Small molecules in spot urine from adults with chronic kidney disease (Homo sapiens) (1 to 290 of 581)

Spot urine was collected at enrolment from patients with moderate chronic kidney disease under nephrologist care in a German cohort study. Participants had reduced estimated glomerular filtration or heavy albuminuria. Samples were stored frozen and profiled by untargeted liquid chromatography–mass spectrometry with several separation and ionization modes. Urine collects compounds made across the body together with those from food, gut microbes and medicines, so many entries are dietary or microbial products rather than human metabolic intermediates.

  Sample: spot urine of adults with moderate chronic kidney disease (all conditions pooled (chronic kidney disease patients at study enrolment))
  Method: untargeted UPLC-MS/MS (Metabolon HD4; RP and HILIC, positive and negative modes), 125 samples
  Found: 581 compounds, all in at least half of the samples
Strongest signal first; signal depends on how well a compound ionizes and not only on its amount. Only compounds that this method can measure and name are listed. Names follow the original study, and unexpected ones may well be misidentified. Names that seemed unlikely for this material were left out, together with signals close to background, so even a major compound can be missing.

| Rank | Metabolite | Found in |
| --- | --- | --- |
| 1 | Urea | 125/125 |
| 2 | Creatinine | 125/125 |
| 3 | Hippuric acid | 125/125 |
| 4 | Trigonelline | 125/125 |
| 5 | Erythronic acid | 125/125 |
| 6 | Stachydrine | 125/125 |
| 7 | Phenylacetylglutamine | 125/125 |
| 8 | p-Cresol sulfate | 125/125 |
| 9 | Betaine | 125/125 |
| 10 | Quinic acid | 125/125 |
| 11 | Trimethylamine N-oxide | 125/125 |
| 12 | Arabonic acid or Xylonic acid | 125/125 |
| 13 | Sulfate | 125/125 |
| 14 | Carnitine | 125/125 |
| 15 | Citric acid | 125/125 |
| 16 | Phosphate | 125/125 |
| 17 | Uric acid | 125/125 |
| 18 | Gluconic acid | 125/125 |
| 19 | 3-Hydroxy-3-methylglutaric acid | 125/125 |
| 20 | Creatine | 125/125 |
| 21 | Indoxyl sulfate | 125/125 |
| 22 | Threonic acid | 125/125 |
| 23 | Pyroglutamine | 125/125 |
| 24 | Citraconic acid or Glutaconic acid | 125/125 |
| 25 | Gulonic acid | 124/125 |
| 26 | Guanidoacetic acid | 125/125 |
| 27 | Glutamine | 125/125 |
| 28 | Phenol sulfate | 124/125 |
| 29 | CAR 2:0 | 125/125 |
| 30 | Pro-Hyp | 125/125 |
| 31 | N6,N6,N6-Trimethyllysine | 125/125 |
| 32 | 1-Methylnicotinamide | 125/125 |
| 33 | Ribonic acid | 125/125 |
| 34 | Catechol sulfate | 125/125 |
| 35 | 2-Furoylglycine | 125/125 |
| 36 | Ethylmalonic acid | 125/125 |
| 37 | 3-Hydroxyhippuric acid | 125/125 |
| 38 | 4-Acetamidobutanoic acid | 125/125 |
| 39 | Mannitol or Sorbitol | 125/125 |
| 40 | Choline | 125/125 |
| 41 | 5-Acetylamino-6-formylamino-3-methyluracil | 121/125 |
| 42 | 7-Methylxanthine | 125/125 |
| 43 | Alanine | 125/125 |
| 44 | Glucuronic acid | 125/125 |
| 45 | Pyroglutamic acid | 125/125 |
| 46 | 3-Hydroxypyridine sulfate | 125/125 |
| 47 | 7-Methylguanine | 125/125 |
| 48 | Galactonic acid | 118/125 |
| 49 | Pseudouridine | 125/125 |
| 50 | Theobromine | 125/125 |
| 51 | 2-Oxoglutaric acid | 125/125 |
| 52 | N-Acetylarginine | 125/125 |
| 53 | 1-Methylxanthine | 125/125 |
| 54 | N-Acetylputrescine | 125/125 |
| 55 | Serine | 125/125 |
| 56 | 1-Methyladenosine | 125/125 |
| 57 | 5-Acetylamino-6-amino-3-methyluracil | 124/125 |
| 58 | 4-Pyridoxic acid | 124/125 |
| 59 | Guaiacol sulfate | 125/125 |
| 60 | 4-Hydroxyhippuric acid | 125/125 |
| 61 | Asparagine | 125/125 |
| 62 | 5-Aminovaleric acid betaine | 125/125 |
| 63 | Orotidine | 125/125 |
| 64 | Kynurenic acid | 125/125 |
| 65 | Maleic acid | 125/125 |
| 66 | Phenylalanine | 125/125 |
| 67 | Dimethylglycine | 125/125 |
| 68 | Imidazolelactic acid | 125/125 |
| 69 | Methylsuccinic acid | 125/125 |
| 70 | 4-Guanidinobutanoic acid | 125/125 |
| 71 | CAR 4:0 | 125/125 |
| 72 | Glycine | 125/125 |
| 73 | Threonine | 125/125 |
| 74 | 1-Methylimidazoleacetic acid | 125/125 |
| 75 | Erythritol | 125/125 |
| 76 | Succinic acid | 125/125 |
| 77 | N-Acetyl-1-methylhistidine | 125/125 |
| 78 | Proline | 125/125 |
| 79 | N-Acetylglucosamine or N-Acetylgalactosamine | 125/125 |
| 80 | Caffeic acid sulfate | 125/125 |
| 81 | 2,3-Dihydroxyisovaleric acid | 125/125 |
| 82 | 1-Methyluric acid | 125/125 |
| 83 | 1-Methylinosine | 125/125 |
| 84 | N2,N2-Dimethylguanosine | 125/125 |
| 85 | N1-Methyl-2-pyridone-5-carboxamide | 125/125 |
| 86 | N-Acetylneuraminic acid | 125/125 |
| 87 | Xanthine | 125/125 |
| 88 | 3-Aminoisobutyric acid | 125/125 |
| 89 | Isocitric acid | 125/125 |
| 90 | 1,7-Dimethyluric acid | 125/125 |
| 91 | Tryptophan | 125/125 |
| 92 | Arabitol or Xylitol | 125/125 |
| 93 | 1,2,3-Benzenetriol sulfate | 125/125 |
| 94 | Salicyluric acid | 125/125 |
| 95 | gamma-Carboxyglutamic acid | 125/125 |
| 96 | Lysine | 125/125 |
| 97 | Orotic acid | 125/125 |
| 98 | Methylmalonic acid | 125/125 |
| 99 | Tyrosine | 125/125 |
| 100 | 3-Methylglutaconic acid | 125/125 |
| 101 | CAR 5:0;DC | 125/125 |
| 102 | Arginine | 125/125 |
| 103 | Taurine | 125/125 |
| 104 | N-Acetylcitrulline | 125/125 |
| 105 | 4-Methylcatechol sulfate | 125/125 |
| 106 | Leucine | 125/125 |
| 107 | Piperidine | 124/125 |
| 108 | 3-Methylxanthine | 125/125 |
| 109 | 3-Methylglutarylcarnitine | 125/125 |
| 110 | O-Sulfotyrosine | 125/125 |
| 111 | myo-Inositol | 125/125 |
| 112 | Cinnamoylglycine | 125/125 |
| 113 | 2-Piperidone | 123/125 |
| 114 | 1-Methylguanosine | 125/125 |
| 115 | Caffeine | 120/125 |
| 116 | 2-Hydroxybutyric acid or 2-Hydroxyisobutyric acid | 125/125 |
| 117 | Glucose | 125/125 |
| 118 | Valine | 125/125 |
| 119 | Citramalic acid | 125/125 |
| 120 | Quinolinic acid | 125/125 |
| 121 | Formiminoglutamic acid | 125/125 |
| 122 | Vanillylmandelic acid | 125/125 |
| 123 | p-Cresol glucuronide | 125/125 |
| 124 | Glutamic acid | 125/125 |
| 125 | Allantoin | 125/125 |
| 126 | N-Acetylaspartic acid | 124/125 |
| 127 | Phosphocholine | 125/125 |
| 128 | Ferulic acid 4-sulfate | 125/125 |
| 129 | Pantothenic acid | 125/125 |
| 130 | Tiglylglycine | 125/125 |
| 131 | Histidine | 125/125 |
| 132 | N-Acetylasparagine | 125/125 |
| 133 | Isocitric lactone | 125/125 |
| 134 | Succinylcarnitine | 125/125 |
| 135 | 3-Methoxycatechol sulfate | 123/125 |
| 136 | Lanthionine | 125/125 |
| 137 | 4-Hydroxyphenylacetic acid | 125/125 |
| 138 | Imidazolepropionic acid | 125/125 |
| 139 | 2-Hydroxyphenylacetic acid | 125/125 |
| 140 | 3-Methylhistidine | 125/125 |
| 141 | 2-Methylserine | 125/125 |
| 142 | Fucitol | 125/125 |
| 143 | 2-Aminophenol sulfate | 125/125 |
| 144 | N-Acetylglutamic acid | 125/125 |
| 145 | Oxalic acid | 125/125 |
| 146 | S-Methylcysteine sulfoxide | 125/125 |
| 147 | Galactosylhydroxylysine | 125/125 |
| 148 | 3-Hydroxyisovalerylcarnitine | 125/125 |
| 149 | Urocanic acid | 125/125 |
| 150 | Saccharin | 116/125 |
| 151 | Isoleucine | 125/125 |
| 152 | 3-Methylcatechol sulfate | 125/125 |
| 153 | N-Acetylproline | 124/125 |
| 154 | N6-Carboxymethyllysine | 125/125 |
| 155 | N-Methylproline | 125/125 |
| 156 | Arabinose | 125/125 |
| 157 | Feruloylglycine | 125/125 |
| 158 | 3-Methyladipic acid | 125/125 |
| 159 | Cystine | 118/125 |
| 160 | Cysteine | 125/125 |
| 161 | Methionine | 125/125 |
| 162 | Furaneol sulfate | 124/125 |
| 163 | 3-Hydroxyisovaleric acid | 122/125 |
| 164 | Carnosine | 125/125 |
| 165 | CAR 6:0;DC | 125/125 |
| 166 | Homostachydrine | 125/125 |
| 167 | 7-Methyluric acid | 121/125 |
| 168 | CAR 5:0 | 124/125 |
| 169 | 3-Ureidopropionic acid | 125/125 |
| 170 | 3-Hydroxyphenylacetic acid | 124/125 |
| 171 | 2-Hydroxy-3-methylbutyric acid | 124/125 |
| 172 | Lactic acid | 125/125 |
| 173 | 3-Methylglutaric acid or 2-Methylglutaric acid | 125/125 |
| 174 | N-Acetylthreonine | 113/125 |
| 175 | Glycerophosphocholine | 124/125 |
| 176 | N2,N5-Diacetylornithine | 125/125 |
| 177 | Methylguanidine | 125/125 |
| 178 | beta-Citrylglutamic acid | 125/125 |
| 179 | Hydantoin-5-propionic acid | 125/125 |
| 180 | 2-Hydroxyadipic acid | 124/125 |
| 181 | 4-(Methylamino)butanoic acid | 122/125 |
| 182 | Citrulline | 125/125 |
| 183 | Gentisic acid | 125/125 |
| 184 | Sucrose | 125/125 |
| 185 | 4-Hydroxyphenylacetylglutamine | 125/125 |
| 186 | N4-Acetylcytidine | 125/125 |
| 187 | Ectoine | 125/125 |
| 188 | Ornithine | 125/125 |
| 189 | 2-Oxo-1-pyrrolidinepropionic acid | 124/125 |
| 190 | Homocitrulline | 125/125 |
| 191 | CAR 3:0 | 122/125 |
| 192 | N-Methylpipecolic acid | 82/125 |
| 193 | CAR 4:0;DC | 125/125 |
| 194 | 3-Hydroxysebacic acid | 125/125 |
| 195 | 3-Hydroxyisobutyric acid | 125/125 |
| 196 | N-Acetylcarnosine | 125/125 |
| 197 | scyllo-Inositol | 123/125 |
| 198 | 1,3-Dimethyluric acid | 108/125 |
| 199 | Hexanoylglutamine | 125/125 |
| 200 | Pro-Gly | 124/125 |
| 201 | N-Acetylglucosaminylasparagine | 125/125 |
| 202 | Tiglylcarnitine | 125/125 |
| 203 | Indolelactic acid | 125/125 |
| 204 | Hypoxanthine | 125/125 |
| 205 | 3-(3-Hydroxyphenyl)propionic acid sulfate | 123/125 |
| 206 | Etiocholanolone glucuronide | 125/125 |
| 207 | 2-Acetamidophenol sulfate | 125/125 |
| 208 | Glycerol 3-phosphate | 125/125 |
| 209 | N-Acetyltaurine | 125/125 |
| 210 | N-Acetylglutamine | 125/125 |
| 211 | 6-Hydroxyindole sulfate | 124/125 |
| 212 | Xylose | 123/125 |
| 213 | 4-Hydroxyphenyllactic acid | 121/125 |
| 214 | Glyceric acid | 124/125 |
| 215 | N-Acetylserine | 125/125 |
| 216 | trans-Aconitic acid | 125/125 |
| 217 | gamma-Glu-Val | 125/125 |
| 218 | Pimeloylcarnitine or 3-Methyladipoylcarnitine | 125/125 |
| 219 | N6-(1-Carboxyethyl)lysine | 125/125 |
| 220 | Tartaric acid | 116/125 |
| 221 | N-Acetylhistidine | 125/125 |
| 222 | Indoleacetyl glutamine | 125/125 |
| 223 | Cystathionine | 119/125 |
| 224 | Hydroquinone sulfate | 125/125 |
| 225 | 2-Isopropylmalic acid | 124/125 |
| 226 | N6-Carbamoylthreonyladenosine | 125/125 |
| 227 | 2-Methoxyresorcinol sulfate | 125/125 |
| 228 | Suberic acid | 125/125 |
| 229 | Isovalerylglycine | 125/125 |
| 230 | CAR 8:0;DC | 125/125 |
| 231 | Phenylacetylglutamic acid | 125/125 |
| 232 | Guanidinosuccinic acid | 125/125 |
| 233 | 5-Aminopentanoic acid | 118/125 |
| 234 | 1-Methyladenine | 125/125 |
| 235 | 5'-Methylthioadenosine | 125/125 |
| 236 | Methylsuccinoylcarnitine | 125/125 |
| 237 | 1-Methylhistidine | 125/125 |
| 238 | Pimelic acid | 120/125 |
| 239 | 2-Methylcitric acid | 125/125 |
| 240 | 4-Hydroxyphenylacetoylcarnitine | 125/125 |
| 241 | trans-4-Hydroxyproline | 84/125 |
| 242 | Xanthurenic acid | 123/125 |
| 243 | Lactose | 125/125 |
| 244 | Argininosuccinic acid | 125/125 |
| 245 | C-Glycosyltryptophan | 125/125 |
| 246 | 4-Vinylguaiacol sulfate | 123/125 |
| 247 | Benzoylcarnitine | 125/125 |
| 248 | N-Carbamoylalanine | 124/125 |
| 249 | Mevalonolactone | 123/125 |
| 250 | Methionine sulfoxide | 125/125 |
| 251 | Acesulfame | 71/125 |
| 252 | Adipic acid | 125/125 |
| 253 | S-Adenosylmethionine | 95/125 |
| 254 | Kynurenine | 125/125 |
| 255 | Mesaconic acid | 124/125 |
| 256 | 2,3-Dihydroxy-2-methylbutanoic acid | 121/125 |
| 257 | Glycerophosphoethanolamine | 125/125 |
| 258 | N-Acetylcadaverine | 124/125 |
| 259 | Phenylacetylglycine | 125/125 |
| 260 | 2'-O-Methylcytidine | 125/125 |
| 261 | Malic acid | 125/125 |
| 262 | 3-Hydroxyindolin-2-one sulfate | 123/125 |
| 263 | 5-Hydroxyindoleacetic acid | 125/125 |
| 264 | Succinylglutamine | 125/125 |
| 265 | Eugenol sulfate | 125/125 |
| 266 | Saccharopine | 122/125 |
| 267 | Ribitol | 125/125 |
| 268 | Adenosine | 123/125 |
| 269 | Paraxanthine | 110/125 |
| 270 | 2,3-Dihydroxypyridine | 125/125 |
| 271 | Oxindole-3-acetic acid | 125/125 |
| 272 | 3-Methylcrotonylglycine | 125/125 |
| 273 | Picolinic acid | 125/125 |
| 274 | Homovanillic acid | 125/125 |
| 275 | cis-Urocanic acid | 124/125 |
| 276 | 3,4-Dihydroxyphenylacetic acid sulfate | 125/125 |
| 277 | 4-Vinylphenol sulfate | 125/125 |
| 278 | Deoxycarnitine | 124/125 |
| 279 | Nicotinamide riboside | 125/125 |
| 280 | Mevalonic acid | 125/125 |
| 281 | 2-Hydroxyglutaric acid | 125/125 |
| 282 | Azelaic acid | 123/125 |
| 283 | Sumiki's acid | 122/125 |
| 284 | Nicotinamide | 125/125 |
| 285 | 3-Hydroxy-2-ethylpropionic acid | 124/125 |
| 286 | Homocitric acid | 125/125 |
| 287 | N-Acetylaspartylglutamic acid | 125/125 |
| 288 | CAR 6:0 | 121/125 |
| 289 | N-Acetylpyrraline | 124/125 |
| 290 | Levoglucosan | 108/125 |

Urea and creatinine lead the list, as expected for urine. Many of the next entries come from diet or gut bacteria, including hippuric acid, trigonelline, stachydrine, phenylacetylglutamine, p-cresol sulfate and indoxyl sulfate; the last three are microbial uremic solutes that build up when kidney function falls. Rankings reflect instrument signal, which depends on ionization as well as amount, and spot urine concentration varies with hydration.